Title: Central carbon and energy metabolites in primed human embryonic stem cells carrying uninduced OGDH CRISPRi

Primed human embryonic stem cells were engineered with a doxycycline-inducible CRISPR interference system targeting OGDH. OGDH is the catalytic subunit of the 2-oxoglutarate dehydrogenase complex, which converts 2-oxoglutarate to succinyl-CoA in the TCA cycle. These cells were cultured without doxycycline, so OGDH was not knocked down. A targeted panel of glycolytic and TCA cycle intermediates, nucleotides and redox cofactors was quantified in whole-cell extracts.

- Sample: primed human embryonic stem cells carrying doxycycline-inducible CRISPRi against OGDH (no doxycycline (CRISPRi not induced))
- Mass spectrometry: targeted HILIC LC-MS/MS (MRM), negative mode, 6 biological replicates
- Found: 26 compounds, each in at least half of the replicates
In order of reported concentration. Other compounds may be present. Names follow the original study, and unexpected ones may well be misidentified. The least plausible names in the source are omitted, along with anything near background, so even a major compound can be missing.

1. Lactic acid
2. ATP
3. Fructose 1,6-bisphosphate
4. Malic acid
5. ADP
6. GTP
7. Citric acid
8. Fructose 6-phosphate
9. Dihydroxyacetone phosphate
10. GDP
11. AMP
12. NAD+
13. NADH
14. 2-Oxoglutaric acid
15. 3-Phosphoglyceric acid
16. Succinic acid
17. Glucose 6-phosphate
18. Isocitric acid
19. GMP
20. Phosphoenolpyruvic acid
21. NADPH
22. NADP+
23. FMN
24. Acetyl-CoA
25. cis-Aconitic acid
26. cAMP

Lactic acid leads the panel by a wide margin, in line with active glycolysis, although the study found that mitochondrial respiration produces ATP at a rate comparable to glycolysis in these primed cells.